**Small molecules in human follicular fluid from IVF patients without endometriosis (HILIC positive mode)**

Follicular fluid was collected by transvaginal needle aspiration at oocyte retrieval from women having IVF or ICSI for tubal or male-factor infertility, with endometriosis excluded. Ovarian stimulation used gonadotropin with a GnRH antagonist to block the premature LH surge, followed by an hCG trigger 36 hours before retrieval. The fluid bathing the oocyte derives mostly from plasma, modified by the surrounding granulosa cells. Metabolites were profiled by untargeted hydrophilic-interaction LC-MS in positive ion mode.

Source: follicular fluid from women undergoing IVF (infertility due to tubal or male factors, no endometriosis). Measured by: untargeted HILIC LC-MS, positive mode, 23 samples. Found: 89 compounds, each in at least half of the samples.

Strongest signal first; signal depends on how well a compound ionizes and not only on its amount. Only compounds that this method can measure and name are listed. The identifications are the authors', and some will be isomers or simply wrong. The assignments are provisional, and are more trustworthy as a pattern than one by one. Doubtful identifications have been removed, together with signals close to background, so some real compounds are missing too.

| rank | compound | detected in |
| --- | --- | --- |
| 1 | CAR 2:0 | 23/23 |
| 2 | Creatinine | 23/23 |
| 3 | LPC 18:2 | 23/23 |
| 4 | LPC 18:1 | 23/23 |
| 5 | Choline | 23/23 |
| 6 | Proline | 23/23 |
| 7 | SM 18:1;O2/24:1 | 23/23 |
| 8 | LPC 20:4 | 23/23 |
| 9 | Arginine | 23/23 |
| 10 | PC 18:0_18:1 | 23/23 |
| 11 | SM 18:1;O2/18:0 | 23/23 |
| 12 | PC 20:4/P-18:0 | 23/23 |
| 13 | PC 16:0_22:5 | 23/23 |
| 14 | SM 18:1;O2/18:1 | 23/23 |
| 15 | LPC 22:6 | 23/23 |
| 16 | LPC 20:3 | 23/23 |
| 17 | PC 16:0_16:0 | 23/23 |
| 18 | SM 18:1;O2/22:0 | 23/23 |
| 19 | SM 18:1;O2/20:0 | 23/23 |
| 20 | LPC O-16:1 | 23/23 |
| 21 | SM 18:1;O2/14:0 | 23/23 |
| 22 | LPC 16:1 | 23/23 |
| 23 | PC P-18:0_20:3 | 23/23 |
| 24 | SM 18:1;O2/24:0 | 23/23 |
| 25 | PE P-18:1/20:4 | 23/23 |
| 26 | PC 16:1_20:4 | 23/23 |
| 27 | CAR 3:0 | 23/23 |
| 28 | LPC 14:0 | 23/23 |
| 29 | Phenylalanine | 23/23 |
| 30 | PC 14:0_18:1 | 23/23 |
| 31 | LPC 17:0 | 23/23 |
| 32 | Glutamine | 23/23 |
| 33 | LPC 22:5 | 23/23 |
| 34 | CAR 4:0 | 23/23 |
| 35 | Glycerophosphocholine | 23/23 |
| 36 | Deoxycarnitine | 23/23 |
| 37 | PC P-16:0/18:1 | 23/23 |
| 38 | Lysine | 23/23 |
| 39 | PC P-18:0/22:4 | 23/23 |
| 40 | PC 18:1_22:5 | 23/23 |
| 41 | Histidine | 23/23 |
| 42 | PC P-18:0/16:0 | 23/23 |
| 43 | ADMA | 23/23 |
| 44 | Methionine | 23/23 |
| 45 | LPC 20:2 | 23/23 |
| 46 | Pipecolic acid | 23/23 |
| 47 | LPE 16:0 | 23/23 |
| 48 | 2-Methylbutyrylcarnitine | 23/23 |
| 49 | CAR 10:0 | 23/23 |
| 50 | LPC 22:4 | 23/23 |
| 51 | 1-Methylhistidine | 23/23 |
| 52 | LPC P-18:1 | 23/23 |
| 53 | CAR 6:0 | 23/23 |
| 54 | CAR 16:0 | 23/23 |
| 55 | Homoarginine | 23/23 |
| 56 | Ornithine | 23/23 |
| 57 | PC 14:0_18:2 | 22/23 |
| 58 | PE 16:0_20:4 | 23/23 |
| 59 | CAR 18:2 | 23/23 |
| 60 | CAR 14:1 | 23/23 |
| 61 | LPC O-18:0 | 23/23 |
| 62 | LacCer 18:1;O2/16:0 | 23/23 |
| 63 | N1-Methyl-2-pyridone-5-carboxamide | 23/23 |
| 64 | LPC 20:0 | 23/23 |
| 65 | N1-Acetylspermidine | 23/23 |
| 66 | CAR 18:1 | 23/23 |
| 67 | CAR 12:0 | 23/23 |
| 68 | PC 14:0_16:0 | 23/23 |
| 69 | 3-Aminoisobutyric acid | 23/23 |
| 70 | N-Acetylputrescine | 23/23 |
| 71 | Nicotinamide | 23/23 |
| 72 | CAR 16:1 | 23/23 |
| 73 | Cer 18:1;O2/16:0 | 23/23 |
| 74 | Tryptophan | 23/23 |
| 75 | 1-Methylnicotinamide | 23/23 |
| 76 | Cer 18:1;O2/24:1 | 23/23 |
| 77 | LPI 20:4 | 23/23 |
| 78 | 5'-Methylthioadenosine | 23/23 |
| 79 | Cholesterol | 23/23 |
| 80 | CAR 14:0 | 23/23 |
| 81 | 3-Hydroxyisovalerylcarnitine | 19/23 |
| 82 | Citrulline | 23/23 |
| 83 | Tyrosine | 23/23 |
| 84 | CAR 18:0 | 23/23 |
| 85 | Uridine | 23/23 |
| 86 | Kynurenine | 23/23 |
| 87 | Adenosine | 23/23 |
| 88 | Thiamine | 23/23 |
| 89 | Cytidine | 23/23 |

Acetylcarnitine and creatinine lead the list, followed by many lysophosphatidylcholines, phosphatidylcholines and sphingomyelins. These phospholipids are typical of lipoprotein particles carried over from plasma. A series of acylcarnitines from short to long chains is detected, along with common amino acids such as proline, arginine and glutamine.